**N-Acetylmethionine**

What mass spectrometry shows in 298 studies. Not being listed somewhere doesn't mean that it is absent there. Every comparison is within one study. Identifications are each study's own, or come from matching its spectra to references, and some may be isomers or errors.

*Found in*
feces (Mus musculus)  32 studies
blood serum (Mus musculus)  27 studies
blood plasma (Homo sapiens)  25 studies
blood serum (Homo sapiens)  23 studies
feces (Homo sapiens)  18 studies
liver (Mus musculus)  13 studies
blood plasma (Mus musculus)  8 studies
cecal contents (Mus musculus)  8 studies
urine (Homo sapiens)  5 studies
blood serum (Rattus norvegicus)  5 studies
cecal contents (Gallus gallus)  4 studies
colon contents (Mus musculus)  4 studies
colon (Mus musculus)  4 studies
intestinal contents (Mus musculus)  4 studies
saliva (Homo sapiens)  3 studies
brain (Mus musculus)  3 studies
heart (Mus musculus)  3 studies
cecal contents (Rattus norvegicus)  3 studies
blood serum (Sus scrofa)  3 studies
rumen fluid (Bos taurus)  2 studies
rumen fluid (Capra hircus)  2 studies
head (Drosophila melanogaster)  2 studies
HEK293 cells (Homo sapiens)  2 studies
breast milk (Homo sapiens)  2 studies
placenta (Mus musculus)  2 studies
gastrocnemius muscle (Mus musculus)  2 studies
cerebral cortex (Mus musculus)  2 studies
quadriceps muscle (Mus musculus)  2 studies
grain (Oryza sativa)  2 studies
feces (Rattus norvegicus)  2 studies
blood plasma (Sus scrofa)  2 studies
feces (Sus scrofa)  2 studies
intestinal contents (Acrossocheilus fasciatus)  1 study
salivary gland (Aedes aegypti)  1 study
leaf (Amaranthus caudatus)  1 study
seed (Amaranthus caudatus)  1 study
leaf (Amaranthus cruentus)  1 study
seed (Amaranthus cruentus)  1 study
leaf (Amaranthus hypochondriacus)  1 study
seed (Amaranthus hypochondriacus)  1 study
polyp (Aurelia coerulea)  1 study
polyp (Aurelia coerulea with Bacillus paramycoides)  1 study
taproot (Beta vulgaris)  1 study
liver (Bos grunniens)  1 study
rumen fluid (Bos grunniens)  1 study
liver (Bos taurus)  1 study
rectal contents (Bos taurus)  1 study
blood serum (Bos taurus)  1 study
feces (Bos taurus)  1 study
milk (Bos taurus)  1 study
blood serum (Canis lupus familiaris)  1 study
blood plasma (Canis lupus familiaris)  1 study
ovary (Capra hircus)  1 study
uterus (Capra hircus)  1 study
hindgut (Cyprinus carpio)  1 study
hindgut (Cyprinus carpio with Aeromonas hydrophila)  1 study
intestinal contents (Cyprinus carpio)  1 study
whole body (Drosophila melanogaster)  1 study
blood serum (Felis catus)  1 study
feces (Felis catus)  1 study
intestinal contents (Gallus gallus)  1 study
blood serum (Gallus gallus)  1 study
cecum (Gallus gallus)  1 study
feces (Gallus gallus)  1 study
liver (Gallus gallus)  1 study
subcutaneous adipose tissue (Gallus gallus domesticus)  1 study
liver (Homo sapiens)  1 study
HAP1 cells (Homo sapiens)  1 study
carotid atherosclerotic plaque (Homo sapiens)  1 study
colostrum (Homo sapiens)  1 study
HK-2 cells (Homo sapiens)  1 study
dried blood spot (Homo sapiens)  1 study
AGS cells (Homo sapiens)  1 study
colon (Homo sapiens)  1 study
cerebrospinal fluid (Homo sapiens)  1 study
monocytes (Homo sapiens)  1 study
pluripotent stem cells (Homo sapiens)  1 study
definitive endoderm (Homo sapiens)  1 study
kidney (Homo sapiens)  1 study
podocytes (Homo sapiens)  1 study
corneal epithelial cells (Homo sapiens)  1 study
corneal epithelial cells (Homo sapiens with Panax notoginseng)  1 study
bronchial epithelial lining fluid (Homo sapiens)  1 study
nasal lavage fluid (Homo sapiens)  1 study
sputum (Homo sapiens)  1 study
Ramos cells (Homo sapiens)  1 study
colorectal cancer organoids (Homo sapiens)  1 study
B cells (Homo sapiens with Human gammaherpesvirus 4)  1 study
PC-3M cells (Homo sapiens)  1 study
skin (Homo sapiens)  1 study
patient-derived xenograft tumor (Homo sapiens with Mus musculus)  1 study
breast tumor (Homo sapiens)  1 study
meconium (Homo sapiens)  1 study
leukocytes (Homo sapiens)  1 study
uterine fluid (Homo sapiens)  1 study
MCF-7 cells (Homo sapiens)  1 study
MDA-MB-231 cells (Homo sapiens)  1 study
glioblastoma xenograft (Homo sapiens with Mus musculus)  1 study
H9 embryonic stem cells (Homo sapiens)  1 study
OVCAR-8 cells (Homo sapiens)  1 study
786-O cells (Homo sapiens)  1 study
pancreas (Homo sapiens)  1 study
Panc 10.05 cells (Homo sapiens)  1 study
ISE6 cells (Ixodes scapularis)  1 study
ISE6 cells (Ixodes scapularis with Anaplasma phagocytophilum)  1 study
ISE6 cells (Ixodes scapularis with Borrelia burgdorferi)  1 study
ISE6 cells (Ixodes scapularis with Rickettsia buchneri)  1 study
colon (Macaca fascicularis)  1 study
seed (Medicago truncatula)  1 study
intestinal contents (Micropterus salmoides)  1 study
duodenal contents (Mus musculus)  1 study
jejunal contents (Mus musculus)  1 study
ileal contents (Mus musculus)  1 study
feces (Mus musculus with Romboutsia ilealis)  1 study
heart left ventricle (Mus musculus)  1 study
feces (Mus musculus with Rhizopus microsporus)  1 study
hepatocellular carcinoma (Mus musculus)  1 study
MSIE cells (Mus musculus)  1 study
intestine (Mus musculus)  1 study
lung (Mus musculus)  1 study
colonic contents (Mus musculus)  1 study
gut contents (Mus musculus)  1 study
intestinal contents (Mus musculus with Escherichia coli)  1 study
small intestinal content (Mus musculus)  1 study
lens (Mus musculus)  1 study
lens fiber cells (Mus musculus)  1 study
epididymal white adipose tissue (Mus musculus)  1 study
skeletal muscle (Mus musculus)  1 study
visceral white adipose tissue (Mus musculus)  1 study
embryonic stem cells (Mus musculus)  1 study
prostate (Mus musculus)  1 study
fetal serum (Mus musculus)  1 study
embryonic fibroblasts (Mus musculus)  1 study
striatum (Mus musculus)  1 study
hippocampus (Mus musculus)  1 study
longissimus dorsi muscle (Oryctolagus cuniculus)  1 study
blood plasma (Ovis aries)  1 study
colonic contents (Ovis aries)  1 study
feces (Ovis aries)  1 study
feces (Panthera tigris altaica)  1 study
colon (Rattus norvegicus)  1 study
lung (Rattus norvegicus)  1 study
urine (Rattus norvegicus)  1 study
blood plasma (Rattus norvegicus)  1 study
cultured cells (Saccharomyces cerevisiae)  1 study
intestine (Seriola dumerili)  1 study
intestinal contents (Siniperca chuatsi)  1 study
cultured cells (Staphylococcus aureus)  1 study
cultured cells (Streptomyces virginiae)  1 study
oocytes (Sus scrofa)  1 study
colon contents (Sus scrofa)  1 study
milk (Sus scrofa)  1 study
heart (Sus scrofa)  1 study
ileum (Sus scrofa)  1 study
feces (Taeniopygia guttata)  1 study
mycelium (Verticillium dahliae)  1 study

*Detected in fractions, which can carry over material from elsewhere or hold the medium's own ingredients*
cultured cells, culture medium (Akkermansia muciniphila)  1 study
cell suspension culture, soluble fraction (Arabidopsis thaliana)  1 study
cultured cells, culture medium (Bacillus sp. HC-1)  1 study
root apoplastic fluid, culture medium (Brassica rapa with Pseudomonas sp.)  1 study
cultured cells, culture medium (Enterococcus faecalis)  1 study
Caco-2 cells, culture medium (Homo sapiens)  1 study
cultured cells, culture medium (Klebsiella aerogenes)  1 study
cultured cells, culture medium (Leucobacter sp. HA-1 with Bacillus sp. HC-1)  1 study
cultured cells, culture medium (Morganella morganii)  1 study
proximal colon, mucus (Mus musculus)  1 study
mid colon, mucus (Mus musculus)  1 study
MSIE cells, culture medium (Mus musculus)  1 study
cultured cells, culture medium (Proteus mirabilis)  1 study
cultured cells, culture medium (Providencia stuartii)  1 study
cultured cells, culture medium (Sphingomonas montis)  1 study
cultured cells, culture medium (Staphylococcus aureus)  1 study

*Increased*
chronic kidney disease vs healthy — human serum — 2.6-fold (n=9)
confrontation culture with fungal pathogen vs KH13 grown alone — mycelium of Streptomyces strain KH13 (Streptomyces virginiae) scraped from CPDA plates — 1.9-fold (n=3)
tylosin-selected macrolide-resistant strain vs sensitive parent strain — Streptococcus suis ATCC 700794 cells grown in Todd-Hewitt broth to exponential phase — 4.5-fold (n=6)
definitive endoderm vs pluripotent stem cells, wild type — definitive endoderm cells differentiated from human pluripotent stem cells vs human pluripotent stem cells — 2.4-fold (n=8)
cefoperazone in drinking water vs clean water — feces of mice — 5.7-fold (n=5)
bacterial colonization vs germ-free, at 9 weeks — feces of gnotobiotic C57BL/6J mice — 2-fold (n=4)
bacteria plus yeast colonization vs germ-free, at 9 weeks — feces of gnotobiotic C57BL/6J mice — 2.3-fold (n=4)
bacteria plus yeasts vs yeasts alone, at 4 weeks — feces of gnotobiotic C57BL/6J mice — 2.2-fold (n=3)
antibiotic treatment vs untreated — feces of female C57BL/6J mice — 4.7-fold (n=8)
ccRCC tumour vs adjacent normal kidney — surgically resected human kidney tissue from clear cell renal cell carcinoma patients — 19-fold (n=11)
cultivar Emerald Tassels vs Coral Fountain — leaves of 2-month-old greenhouse-grown Amaranthus caudatus plants — 2.4-fold (n=3)
cultivar Hopi Red Dye vs Golden Giant — leaves of 2-month-old greenhouse-grown Amaranthus cruentus plants — 2.8-fold (n=3)
embryonic day 19.5 vs 15.5 — liver of mouse embryos in late gestation — 2.7-fold (n=6)
cigarette smoke vs filtered air, 6 months — lung of female ApoE-/- mice — 1.6-fold (n=9)
yogurt (fermented) vs non-fermented milk — lyophilized dairy products made from cow's milk — 2.4-fold (n=5)
Hi-MYC vs wild type, both on high-fat diet — dorsolateral prostate lobes of 24-week-old FVB mice — 1.5-fold (n=6)
acute wound edge day 7 vs unwounded skin — skin biopsies from the lower leg of older human adults — 1.6-fold (n=13)
chronic venous ulcer edge vs unwounded skin — skin biopsies from the lower leg of older human adults — 3.1-fold (n=9)
live G. vaginalis vs untreated — culture supernatant of human THP-1 monocytic cells — 3.1-fold (n=3)

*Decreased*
TDP-43 ALS model vs wild type — blood plasma of 12-week-old C57BL/6J mice — 1.7-fold (n=8)
calorie restriction in two meals (fasted overnight) vs ad libitum feeding (not fasted) — blood serum of 87-week-old female C57BL/6J mice — 1.5-fold (n=8)
type 2 diabetes vs healthy — human blood serum from fasting adults — 1.9-fold (n=20)
Envigo (hyperparasitemia-susceptible) vs Jackson (resistant) vendor mice — cecal content of 7-week-old female C57BL/6 mice — 1.6-fold (n=6)
ketogenic diet vs control purified diet — feces of mice — 3.9-fold (n=5)
young-donor vs aged-donor fecal microbiota transplant, both in aged mice — intestinal digesta of female ICR mice after antibiotic treatment and fecal microbiota transplantation — 3.7-fold (n=6)
24 h fasting vs ad libitum feeding — intestinal contents of male C57BL/6J mice — 4.9-fold (n=5)
2 mM butyrate (2 days) vs untreated — immortalized mouse small intestinal epithelial (MSIE) cells — 1.5-fold (n=4)
2 mM butyrate (2 days) vs untreated — culture medium (<3 kDa fraction) of immortalized mouse small intestinal epithelial (MSIE) cells — 1.7-fold (n=4)
KMT9α siRNA knockdown vs control siRNA (72 h) — human PC-3M prostate cancer cells — 1.6-fold (n=6)
BCR knockout vs wild type, both with oligomycin (1 µM overnight) — human Ramos Burkitt lymphoma cells — 2-fold (n=4)
120 d storage at 12 °C vs at harvest — taproots of greenhouse-grown sugarbeet (Beta vulgaris) plants — 1.6-fold (n=6)